== Phospholipid changes between day 7 and day 1 of thrombopoietin-driven differentiation of mouse bone marrow megakaryocytes ==

Mouse bone marrow cells were cultured with thrombopoietin for a week to generate mature, polyploid megakaryocytes that can form proplatelets. Megakaryocytes enriched on a BSA gradient at day 7 were compared with the day 1 fraction. Glycerophospholipids were measured by negative-mode direct-infusion shotgun mass spectrometry.

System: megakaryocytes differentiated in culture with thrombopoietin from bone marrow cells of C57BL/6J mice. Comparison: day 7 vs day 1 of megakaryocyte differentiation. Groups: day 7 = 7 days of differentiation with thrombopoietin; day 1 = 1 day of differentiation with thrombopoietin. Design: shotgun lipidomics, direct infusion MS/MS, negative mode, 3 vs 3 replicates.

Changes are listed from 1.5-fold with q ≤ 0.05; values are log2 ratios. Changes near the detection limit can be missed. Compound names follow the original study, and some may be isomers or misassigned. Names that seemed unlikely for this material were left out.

Of 81 compounds tested, 34 were higher and 15 lower in “day 7” than in “day 1”.

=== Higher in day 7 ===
PG 18:1_18:1  +5.0, 3/3 agree
PS 18:1_18:1  +4.4, 3/3 agree
PA 18:1_18:1  +4.0, 3/3 agree
PE 18:1_18:1  +3.7, 3/3 agree
PI 18:0_20:3  +3.7, 3/3 agree
PG 18:1_18:2  +3.5, 3/3 agree
CL 70:6  +3.0, 3/3 agree
PC 16:1_18:1  +2.9, 3/3 agree
PE 18:0_20:3  +2.7, 3/3 agree
PC 16:0_16:1  +2.4, 3/3 agree
PI 18:1_18:1  +2.1, 3/3 agree
PC 18:1_18:1  +2.0, 3/3 agree
PE 16:0_18:1  +2.0, 3/3 agree
PC 16:1_18:0  +1.7, 3/3 agree
PG 16:0_18:1  +1.7, 3/3 agree
PE 18:1_18:2  +1.6, 3/3 agree
PG 18:2_18:2  +1.4, 3/3 agree
LPE 18:1  +1.3, 3/3 agree
PG 18:0_18:1  +1.3, 2/2 agree
PE O-16:1_22:6  +1.2, 3/3 agree
PE O-18:1_22:6  +1.2, 3/3 agree
PS 18:0_20:3  +1.2, 3/3 agree
CL 72:7  +1.2, 3/3 agree
PA 16:0_18:1  +1.1, 3/3 agree
PC 16:0_18:1  +1.0, 3/3 agree
PA 18:1_18:2  +1.0, 3/3 agree
PG 16:0_18:2  +0.9, 3/3 agree
PE 18:1_22:4  +0.9, 3/3 agree
PE 18:1_20:4  +0.9, 3/3 agree
PI 18:1_20:4  +0.7, 3/3 agree
PE O-18:1_22:5  +0.7, 3/3 agree
LPE 22:6  +0.6, 3/3 agree

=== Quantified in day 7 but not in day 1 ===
PS 18:0_18:1  3/3 replicates
PI 16:0_20:3  3/3 replicates

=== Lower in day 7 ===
PC 18:2_18:2  -1.9, 3/3 agree
LPE 18:2  -1.7, 3/3 agree
PE 18:0_18:2  -1.6, 3/3 agree
PC 18:0_18:2  -1.4, 3/3 agree
PC 16:0_18:2  -1.3, 3/3 agree
CL 72:8  -1.3, 3/3 agree
PC 18:0_20:4  -0.8, 3/3 agree
PA 16:0_18:2  -0.8, 3/3 agree
PC 16:0_20:4  -0.8, 3/3 agree
PC 16:0_22:5  -0.7, 3/3 agree
PC 16:0_22:6  -0.7, 3/3 agree
LPI 18:0  -0.6, 3/3 agree

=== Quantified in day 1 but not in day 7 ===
PE 18:0_22:4  3/3 replicates
PE O-18:0/20:4  3/3 replicates
PE 18:0_22:6  3/3 replicates

Species with monounsaturated chains rise across several classes, led by PG, PS, PA and PE 18:1_18:1. Several linoleate-containing lipids, such as PC 18:2_18:2, LPE 18:2 and PE 18:0_18:2, fall, as do several PCs with arachidonate or docosahexaenoate. The comparison spans a week in culture and a change in how pure the megakaryocyte fraction is, as well as maturation.